# Polar metabolites in normal human colon tissue from women with colorectal cancer (HILIC positive mode)

Normal colon tissue was taken at the resection margin, away from the tumour, during surgery on women aged 55 or older with stage I–III colorectal cancer. It was snap-frozen and later extracted for small polar metabolites, which were measured by hydrophilic interaction chromatography and mass spectrometry in positive ion mode. The patients had received bowel preparation and intravenous antibiotics shortly before resection.

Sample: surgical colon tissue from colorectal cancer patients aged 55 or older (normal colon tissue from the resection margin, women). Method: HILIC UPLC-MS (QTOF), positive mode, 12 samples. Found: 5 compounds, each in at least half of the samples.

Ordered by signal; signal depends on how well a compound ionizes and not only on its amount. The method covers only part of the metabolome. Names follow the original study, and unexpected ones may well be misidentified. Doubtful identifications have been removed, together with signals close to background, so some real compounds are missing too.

Carnitine; ADMA; Adenosine; Creatinine; Tyrosine.

Carnitine, which carries fatty acids into mitochondria, gives by far the strongest signal, followed by asymmetric dimethylarginine, adenosine, creatinine and tyrosine. Signal strength in this positive-mode assay depends heavily on how readily each compound ionizes, so the ranking reflects detectability as much as amount.